Title: Phospholipids in endoplasmic reticulum-enriched fractions from IDH1 wild-type human U251 glioma cells

U251 is a human glioma cell line with unmutated IDH1, used as the reference for U251 cells engineered to carry the IDH1 R132H or R132C mutations that produce D-2-hydroxyglutarate. The endoplasmic reticulum, where most membrane phospholipids are made, was enriched with a commercial kit. Its lipids were profiled by reversed-phase LC-MS in positive ion mode.

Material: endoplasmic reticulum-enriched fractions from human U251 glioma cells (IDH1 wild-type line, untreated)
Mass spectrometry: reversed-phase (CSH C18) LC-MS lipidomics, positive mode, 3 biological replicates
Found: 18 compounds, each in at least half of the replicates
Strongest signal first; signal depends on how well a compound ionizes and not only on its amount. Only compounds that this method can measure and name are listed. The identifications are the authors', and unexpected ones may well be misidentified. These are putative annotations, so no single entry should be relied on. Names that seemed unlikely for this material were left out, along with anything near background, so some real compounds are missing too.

rank	molecule
1	PC 18:1_18:1
2	PC 18:0_22:4
3	LPC 18:1
4	PE P-18:0/22:4
5	LPC 16:0
6	PE P-18:1_22:6
7	PE P-18:1/22:5
8	PE P-18:1_18:1
9	PE 18:1_22:4
10	LPC 18:0
11	LPE 18:0
12	LPE 18:1
13	LPE P-16:0
14	LPE P-18:0
15	LPC 20:4
16	LPE 22:6
17	LPC 18:2
18	LPE 16:0

PC 18:1_18:1 leads the list. PC 18:0_22:4, LPC 18:1 and several polyunsaturated plasmalogen PE species follow. The enrichment is kit-based and not pure.